# Brain metabolites changed 1 day after distal middle cerebral artery occlusion in aged mice, compared with sham

Aged male C57BL/6J mice received a distal middle cerebral artery occlusion or a sham operation and were killed one day later. Tissue next to the infarct (cortex, hippocampus and thalamus, excluding the infarct) was compared with the same region from sham-operated mice. Itaconate is made from cis-aconitate by the enzyme ACOD1 (IRG1) in activated macrophages and microglia, and it inhibits succinate dehydrogenase and parts of glycolysis.

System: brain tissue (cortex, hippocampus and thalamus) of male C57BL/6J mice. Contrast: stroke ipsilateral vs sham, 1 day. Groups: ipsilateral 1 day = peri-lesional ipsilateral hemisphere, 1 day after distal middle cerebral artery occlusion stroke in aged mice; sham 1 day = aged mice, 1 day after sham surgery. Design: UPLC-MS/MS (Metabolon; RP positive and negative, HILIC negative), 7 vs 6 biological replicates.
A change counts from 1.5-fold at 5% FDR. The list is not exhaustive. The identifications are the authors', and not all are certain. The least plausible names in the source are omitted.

Of 641 compounds compared, 49 were higher and 9 lower in “ipsilateral 1 day” than in “sham 1 day”.

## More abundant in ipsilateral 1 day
Maltose [11-fold]
Itaconic acid [9.7-fold]
Maltotriose [9.3-fold]
Stearoyl ethanolamide [6.4-fold]
Glucose [4.8-fold]
Stachydrine [3.7-fold]
Heptadecanoyl ethanolamide (tentative) [3.6-fold]
7-Hydroxycholesterol [3.3-fold]
Putrescine [3.2-fold]
Indolelactic acid [3-fold]
N-Acetylputrescine [3-fold]
Methyl glucopyranoside [2.9-fold]
N1-Acetylspermidine [2.8-fold]
Guanidoacetic acid [2.7-fold]
Palmitoylethanolamide [2.7-fold]
N-Glycolylneuraminic acid [2.5-fold]
2-Aminoadipic acid [2.3-fold]
Glutaric acid [2.3-fold]
Hypotaurine [2.3-fold]
Fructose [2.2-fold]
Betonicine [2.2-fold]
Oleoyl ethanolamide [2.1-fold]
CAR 22:1 (tentative) [2.1-fold]
CAR 20:0 (tentative) [2-fold]
N-Acetyl-beta-alanine [1.9-fold]
2-Hydroxyadipic acid [1.9-fold]
Betaine [1.8-fold]
epsilon-(gamma-Glutamyl)lysine [1.8-fold]
Cholest-4-en-3-one [1.8-fold]
Allantoin [1.8-fold]
CAR 18:0 [1.7-fold]
Lanthionine [1.7-fold]
CAR 20:1 (tentative) [1.7-fold]
Trigonelline [1.7-fold]
Ribitol [1.7-fold]
Threonine [1.7-fold]
Ornithine [1.6-fold]
CAR 16:0;OH [1.6-fold]
Formiminoglutamic acid [1.6-fold]
Cystathionine [1.6-fold]
Sulfate (tentative) [1.6-fold]
DG 18:0_22:6 (tentative) [1.6-fold]
Pipecolic acid [1.6-fold]
Saccharopine [1.6-fold]
CAR 6:0;OH [1.6-fold]
Argininosuccinic acid [1.5-fold]
6-Oxopiperidine-2-carboxylic acid [1.5-fold]
Gulonic acid (tentative) [1.5-fold]
Citrulline [1.5-fold]

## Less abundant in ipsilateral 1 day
2-Aminooctanoic acid [1.9-fold]
cAMP [1.8-fold]
3'-Dephospho-acetyl-CoA [1.7-fold]
Thymidine [1.7-fold]
FMN [1.7-fold]
Riboflavin [1.6-fold]
CoA-glutathione (tentative) [1.6-fold]
FAD [1.5-fold]
beta-Citrylglutamic acid [1.5-fold]

Itaconate rises almost tenfold, together with the glycogen-derived sugars maltose and maltotriose and with glucose. The N-acylethanolamines stearoyl, palmitoyl and oleoyl ethanolamide are higher, as are putrescine and the acetylated polyamines. One day after stroke the blood-brain barrier near the lesion is leaky, so diet-derived compounds such as stachydrine and betonicine may partly come from plasma.